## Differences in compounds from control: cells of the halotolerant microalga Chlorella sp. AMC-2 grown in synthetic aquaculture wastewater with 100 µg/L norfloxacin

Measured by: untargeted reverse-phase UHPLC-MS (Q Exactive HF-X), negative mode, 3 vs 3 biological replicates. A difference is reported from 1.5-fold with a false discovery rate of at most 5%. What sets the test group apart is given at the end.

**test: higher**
- ADP [6.6×, 3/3 agree]
- LPC 18:2 [3×, 3/3 agree]
- Thymidine [2.8×, 3/3 agree]
- Pantothenic acid [2.4×, 3/3 agree]
- LPE 18:2 [2.3×, 3/3 agree]
- DGMG 18:3 [1.6×, 3/3 agree]
- Sucrose [1.6×, 3/3 agree]

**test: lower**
- Glycerophosphoethanolamine [36×, 3/3 agree]
- Inosine [4.9×, 3/3 agree]
- Guanosine [4.6×, 3/3 agree]
- Uridine [4.2×, 3/3 agree]
- Glycerophosphoinositol [4×, 3/3 agree]
- Malic acid [3.7×, 3/3 agree]
- Aspartic acid [2.2×, 3/3 agree]
- Succinic acid [1.8×, 3/3 agree]

The comparison: 15 ppt vs 1 ppt salinity, both with 100 µg/L norfloxacin. The halotolerant microalga Chlorella sp. AMC-2 was grown for nine days in synthetic aquaculture wastewater containing 100 µg/L norfloxacin, with NaCl set to either 1 ppt or a moderate 15 ppt salinity. Norfloxacin is a fluoroquinolone antibacterial that the alga removes and partly transforms. Cell metabolites were compared by untargeted reverse-phase LC-MS in negative ion mode, so the comparison isolates the effect of salinity on cells exposed to the antibiotic.

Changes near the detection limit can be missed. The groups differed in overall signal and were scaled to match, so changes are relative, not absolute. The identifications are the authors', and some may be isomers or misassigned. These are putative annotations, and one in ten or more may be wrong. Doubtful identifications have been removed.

ADP is about 6.6-fold higher at 15 ppt. The TCA-cycle acids malic and succinic acid are lower, as are the nucleosides inosine, guanosine and uridine. Glycerophosphoethanolamine, a phospholipid breakdown product, shows the largest drop, about 36-fold.